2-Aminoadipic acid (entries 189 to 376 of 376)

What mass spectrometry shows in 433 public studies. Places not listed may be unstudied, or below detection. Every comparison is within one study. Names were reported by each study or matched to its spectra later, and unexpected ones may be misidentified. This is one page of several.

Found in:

- femur (Mus musculus); 1 study
- heart left ventricle (Mus musculus); 1 study
- eosinophils (Mus musculus); 1 study
- feces (Mus musculus with Rhizopus microsporus); 1 study
- medial prefrontal cortex (Mus musculus); 1 study
- tumor-associated macrophages (Mus musculus); 1 study
- 4T1 tumor (Mus musculus); 1 study
- subcutaneous adipose tissue (Mus musculus); 1 study
- lung (Mus musculus); 1 study
- colonic contents (Mus musculus); 1 study
- intestinal contents (Mus musculus with Escherichia coli); 1 study
- stomach (Mus musculus); 1 study
- lens (Mus musculus); 1 study
- lens fiber cells (Mus musculus); 1 study
- epididymal white adipose tissue (Mus musculus); 1 study
- skeletal muscle (Mus musculus); 1 study
- visceral white adipose tissue (Mus musculus); 1 study
- urine (Mus musculus); 1 study
- prostate (Mus musculus); 1 study
- placenta (Mus musculus); 1 study
- fetal serum (Mus musculus); 1 study
- entorhinal cortex (Mus musculus); 1 study
- primary visual cortex (Mus musculus); 1 study
- uterus (Mus musculus); 1 study
- peritoneal macrophages (Mus musculus); 1 study
- renal cortex (Mus musculus); 1 study
- renal medulla (Mus musculus); 1 study
- striatum (Mus musculus); 1 study
- bone marrow monocytes (Mus musculus); 1 study
- leaf (Nicotiana tabacum); 1 study
- flower (Oldenlandia corymbosa); 1 study
- fruit (Oldenlandia corymbosa); 1 study
- leaf (Oldenlandia corymbosa); 1 study
- root (Oldenlandia corymbosa); 1 study
- flower (Oldenlandia diffusa); 1 study
- fruit (Oldenlandia diffusa); 1 study
- root (Oldenlandia diffusa); 1 study
- blood serum (Oreochromis niloticus); 1 study
- longissimus dorsi muscle (Oryctolagus cuniculus); 1 study
- abdominal aorta (Oryctolagus cuniculus); 1 study
- seed (Oryza sativa); 1 study
- blood serum (Ovis aries); 1 study
- longissimus dorsi muscle (Ovis aries); 1 study
- blood plasma (Ovis aries); 1 study
- feces (Ovis aries); 1 study
- feces (Panthera tigris altaica); 1 study
- mycelium (Penicillium italicum); 1 study
- root (Peucedanum praeruptorum); 1 study
- stem (Peucedanum praeruptorum); 1 study
- leaf (Peucedanum praeruptorum); 1 study
- flower (Peucedanum praeruptorum); 1 study
- fruit (Peucedanum praeruptorum); 1 study
- hemolymph (Plagiodera versicolora); 1 study
- root (Prunus mume with Prunus persica); 1 study
- root (Prunus mume); 1 study
- colon (Rattus norvegicus); 1 study
- esophagus (Rattus norvegicus); 1 study
- feces (Rattus norvegicus); 1 study
- kidney (Rattus norvegicus); 1 study
- myocardium (Rattus norvegicus); 1 study
- intestinal contents (Rattus norvegicus); 1 study
- trigeminal nucleus caudalis (Rattus norvegicus); 1 study
- urine (Rattus norvegicus); 1 study
- cecal contents (Rattus norvegicus); 1 study
- CTX TNA2 cells (Rattus norvegicus); 1 study
- NRK-49F cells (Rattus norvegicus); 1 study
- cultured cells (Salmonella enterica); 1 study
- gill (Scapharca subcrenata); 1 study
- intestine (Seriola dumerili); 1 study
- liver (Silurus meridionalis); 1 study
- intestinal contents (Siniperca chuatsi); 1 study
- cultured cells (Staphylococcus aureus); 1 study
- cultured cells (Streptomyces clavuligerus); 1 study
- blood plasma (Sus scrofa); 1 study
- cecal content (Sus scrofa); 1 study
- endometrium (Sus scrofa); 1 study
- jejunum (Sus scrofa); 1 study
- heart (Sus scrofa); 1 study
- Sertoli cells (Sus scrofa); 1 study
- feces (Taeniopygia guttata); 1 study
- fruiting body (Tremella fuciformis); 1 study
- anther (Triticum aestivum with Fusarium graminearum); 1 study
- semen (Tursiops truncatus); 1 study
- seminal plasma (Tursiops truncatus); 1 study
- mycelium (Verticillium dahliae); 1 study
- cultured cells (Yarrowia lipolytica); 1 study
- leaf (Zea mays); 1 study
- rhizosphere soil (microbial community); 1 study
- salt marsh sediment (microbial community); 1 study
- compost (microbial community); 1 study
- cultured cells (microbial community); 1 study
- agricultural soil (microbial community); 1 study
- compost (microbial community with Agaricus bisporus); 1 study
- fermented soybean (microbial community with Glycine max); 1 study
- hindgut (microbial community with Bombus terrestris); 1 study

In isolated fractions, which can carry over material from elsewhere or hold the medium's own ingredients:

- cultured cells, culture medium (Aspergillus fumigatus); 1 study
- cultured cells, culture medium (Bacillus subtilis); 1 study
- duodenum, mucus (Camelus bactrianus); 1 study
- jejunum, mucus (Camelus bactrianus); 1 study
- ileum, mucus (Camelus bactrianus); 1 study
- root, root exudates (Glycine max); 1 study
- urine, extracellular vesicles (Homo sapiens); 1 study
- glioblastoma stem cells, culture medium (Homo sapiens); 1 study
- glioblastoma stem cells, culture medium (Homo sapiens with Rattus norvegicus); 1 study
- adipocytes, culture medium (Homo sapiens); 1 study
- gastric cancer organoids, culture medium (Homo sapiens); 1 study
- HCE-T cells, culture medium (Homo sapiens); 1 study
- bone marrow, blood plasma (Macaca mulatta with Plasmodium knowlesi); 1 study
- bone marrow-derived macrophages, culture medium (Mus musculus); 1 study
- root, root exudates (Musa acuminata); 1 study
- cultured cells, culture medium (Pseudarthrobacter oxydans); 1 study
- brain organoids, culture medium (Rattus norvegicus); 1 study
- cultured cells, culture medium (Rhizopus microsporus); 1 study
- cultured cells, culture medium (Sphingomonas montis); 1 study
- synthetic bacterial community culture, culture medium (microbial community); 1 study
- biological soil crust, soil water (microbial community); 1 study

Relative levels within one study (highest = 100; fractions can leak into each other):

- Camellia lanceoleosa: seed coat 100, seed kernel 71, flower 29, stem 27, down to leaf 16

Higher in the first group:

- blood plasma of overweight women with prediabetes; 50 g whey protein vs water drink, 60 min after drinking: 3.7x (n=24)
- blood plasma of overweight women with prediabetes; 12.5 g whey protein vs water drink, 60 min after drinking: 2.8x (n=24)
- blood plasma of overweight women with prediabetes; 50 g whey protein vs water drink, 120 min after drinking: 10x (n=23)
- blood plasma of overweight women with prediabetes; 60 min after 50 g whey protein vs fasted baseline: 3.2x (n=24)
- blood plasma of adult Chinchilla rabbits; Nitroproston vs saline vehicle, 2 min after injection: 3.5x (n=6)
- blood plasma of adult Chinchilla rabbits; Nitroproston vs saline vehicle, 4 min after injection: 4x (n=6)
- blood plasma of adult Chinchilla rabbits; Nitroproston vs saline vehicle, 6 min after injection: 5.6x (n=6)
- blood plasma of adult Chinchilla rabbits; Nitroproston vs saline vehicle, 8 min after injection: 8.6x (n=6); this study has 3 more such comparisons
- brain tissue (cortex, hippocampus and thalamus) of male C57BL/6J mice; stroke ipsilateral vs sham, 1 day: 2.3x (n=6)
- left colon tissue from colorectal cancer patients; left-sided tubular adenocarcinoma vs matched normal colon: 2.4x (n=10)
- right colon tissue from colorectal cancer patients; right-sided tubular adenocarcinoma vs normal right colon: 1.8x (n=10)
- cells of the clinical Escherichia coli isolate B36; pooled human serum vs RPMI medium (2 h): 2.6x (n=6)
- cells of the clinical Escherichia coli isolate MS14387; pooled human serum vs RPMI medium (2 h): 1.8x (n=5)
- mycelium of Streptomyces clavuligerus F613-1 from shake-flask fermentation; rich (0.8%) vs low (0.4%) soybean peptone medium, 24 h: 1.6x (n=6)
- embryos laid by blood-fed Anopheles gambiae females; 22-24 h vs 4-6 h after laying, dsGFP control embryos: 87x (n=3)
- embryos laid by blood-fed Anopheles gambiae females; 36-38 h vs 4-6 h after laying, dsGFP control embryos: 23x (n=3)
- left ventricular myocardium of male C57BL/6J mice; myocardial ischemia-reperfusion (infarct border zone) vs sham: 2.5x (n=8)
- human HEK293 Jump-In T-REx cells with doxycycline-inducible SLC7A3; doxycycline-induced SLC7A3 overexpression vs uninduced: 3.8x (n=6, technical repeats)
- liver of male C57BL/6J mice; carbon tetrachloride-induced acute liver injury vs olive oil control: 2.2x (n=7)
- liver of adult male wild toad-headed lizards (Phrynocephalus vlangalii); high altitude (4250 m) vs low altitude (2960 m) population: 2.4x (n=10)
- primary mammary epithelial cells of dairy cows (Bos taurus) expanded in culture; lysine added vs no essential amino acids (6 h): quantified only in lysine only (n=6)
- xenografts in Swiss nude mice of an IACS-010759-responsive patient-derived ER+ breast cancer bone metastasis model; IACS-010759 vs untreated, IACS-responsive PDX: 1.7x (n=5)
- human PC-3M prostate cancer cells; KMT9α siRNA knockdown vs control siRNA (72 h): 1.7x (n=6)
- thioglycollate-elicited peritoneal macrophages from C57BL/6 mice; antibody staining plus FACS sorting vs direct pelleting: 1.6x (n=5)
- human Ramos Burkitt lymphoma cells; oligomycin (1 µM overnight) vs untreated, wild type: 2.1x (n=4)
- roots of Cucurbita pepo cv. Xinhu 105 seedlings; 200 mM NaCl vs water (1 day): 2.5x (n=3)
- developing grains of field-grown Oryza sativa; 10 vs 7 days after flowering, cultivar 9311: 1.9x (n=4)
- developing grains of field-grown Oryza sativa; 10 vs 7 days after flowering, cultivar Nongken 58: 1.6x (n=4)
- skin of female Yulin black duck embryos; embryonic day 21 vs embryonic day 15: 1.9x (n=6)
- skin biopsies from the lower leg of older human adults; chronic venous ulcer edge vs unwounded skin: 1.9x (n=9)
- taproots of greenhouse-grown sugarbeet (Beta vulgaris) plants; storage at 12 °C vs 5 °C, both for 120 d: 1.5x (n=6)
- uterus of adult female Kunming White mice; sesame oil-induced decidualized horn vs contralateral control horn, day 8 of pseudopregnancy: 4.1x (n=5)

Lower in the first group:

- cisplatin-resistant human A2780/DDP ovarian cancer cells; cisplatin (10 µM, 24 h) vs control: 4.6x (n=3)
- blood serum of adults; anemia of chronic renal failure vs healthy controls: 3.2x (n=20)
- blood serum of 7-week-old female C57BL/6 mice; Charles River (hyperparasitemia-susceptible) vs Jackson (resistant) vendor mice: 1.8x (n=6)
- blood serum of 7-week-old female C57BL/6 mice; Envigo (hyperparasitemia-susceptible) vs Jackson (resistant) vendor mice: 1.6x (n=6)
- cecal content of 7-week-old female C57BL/6 mice; Charles River (hyperparasitemia-susceptible) vs Jackson (resistant) vendor mice: 1.9x (n=6)
- cecal content of 7-week-old female C57BL/6 mice; Envigo (hyperparasitemia-susceptible) vs Jackson (resistant) vendor mice: 1.6x (n=6)
- immortalized mouse embryonic fibroblasts (Pkm2 floxed, Cre-ER); Pkm2 knockout (4-hydroxytamoxifen-induced Cre-ER) vs wild type: 2.8x (n=4)
- mature loquat (Eriobotrya japonica) honey made by honey bees vs floral nectar of loquat (Eriobotrya japonica); loquat honey vs loquat nectar: 2.1x (n=3)
- porcine immature Sertoli cells; chloroquine (20 µM, 36 h) vs untreated: 2x (n=4)
- intestinal contents of male Sprague-Dawley rats; Mongolian Medicine Zhennaoshu Therapy vs untreated, both with nitroglycerin-induced migraine: 2x (n=6)
- kidney of Sprague-Dawley rats; podophyllotoxin (20 mg/kg/day) vs control: 3.7x (n=7)
- whole zebrafish larvae at 4 days post fertilization; glo1/akr1a1a double knockout vs wild type: 2.7x (n=4)
- whole larvae of the parasitic nematode Anisakis simplex; L4 larvae (from dolphin) vs L3 larvae (from hake): 1.8x (n=4)
- leaves of Zea mays B73 seedlings; 48 h re-watering vs 96 h PEG-6000 osmotic stress: 3x (n=3)
- leaves of 2-month-old greenhouse-grown Amaranthus caudatus plants; cultivar Emerald Tassels vs Coral Fountain: 2.8x (n=3)
- lenses of wild-type C57BL/6J mice; postnatal day 3 vs embryonic day 18: 1.8x (n=4)
- liver of mice after hepatic ischemia-reperfusion; Btg2 knockout vs wild type, both after hepatic ischemia-reperfusion: 14x (n=5)
- liver of male C57BL/6J mice; Malus hupehensis leaf extract (1.68 g/kg, 10 days) vs saline, both with carbon tetrachloride-induced liver injury: 2.3x (n=7)
- liver of 90-week-old Rhode Island Red hens; mild to moderate hepatic steatosis vs healthy liver: 2x (n=7)
- developing grains of field-grown Oryza sativa; 28 vs 14 days after flowering, cultivar 9311: 16x (n=4)
- developing grains of field-grown Oryza sativa; 28 vs 14 days after flowering, cultivar Nipponbare: 16x (n=4)
- developing grains of field-grown Oryza sativa; 14 vs 10 days after flowering, cultivar Nongken 58: 1.6x (n=4)
- developing grains of field-grown Oryza sativa; 28 vs 14 days after flowering, cultivar Nongken 58: 14x (n=4)
- developing grains of field-grown Oryza sativa; 28 vs 14 days after flowering, cultivar Qingfengai: 7.6x (n=4)
- skin of female Yulin black duck embryos; embryonic day 27 vs embryonic day 21: 2.2x (n=6)
- stems of Peucedanum praeruptorum plants; flowering vs vegetative stage (stem): 5.3x (n=3)
- stems of Peucedanum praeruptorum plants; fruiting vs vegetative stage (stem): 4.9x (n=3)

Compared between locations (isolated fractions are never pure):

- brain tissue (cortex, hippocampus and thalamus) of male C57BL/6J mice; ipsilateral vs contralateral hemisphere, 1 day after stroke: 2x higher (n=7)
- Oldenlandia corymbosa; flower vs leaf: 9.2x higher (n=6)
- Oldenlandia diffusa; flower vs leaf: 12x higher (n=6)
- Camellia lanceoleosa; flower vs leaf: 1.8x higher (n=3)
- Oldenlandia corymbosa; fruit vs flower: 2.1x lower (n=6)
- Oldenlandia diffusa; leaf vs root: 1.8x lower (n=6)
- Peucedanum praeruptorum; root vs leaf, vegetative stage: 3.2x higher (n=3)
- Oldenlandia corymbosa; stem vs root: 3.8x lower (n=6)
- Oldenlandia diffusa; stem vs root: 2.9x lower (n=6)
- Camellia lanceoleosa; stem vs leaf: 1.7x higher (n=3)
- Peucedanum praeruptorum; stem vs leaf, vegetative stage: 4.2x higher (n=3)
- Rattus norvegicus; striatum vs cortex, saline controls: 1.8x lower (n=5)